== Inositol 4-phosphate ==

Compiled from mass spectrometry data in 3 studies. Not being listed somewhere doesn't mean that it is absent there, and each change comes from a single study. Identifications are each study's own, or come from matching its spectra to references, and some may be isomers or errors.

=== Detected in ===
  liver (Mus musculus) | 1 study
  leaf (Nicotiana tabacum) | 1 study
  hepatopancreas (Penaeus vannamei) | 1 study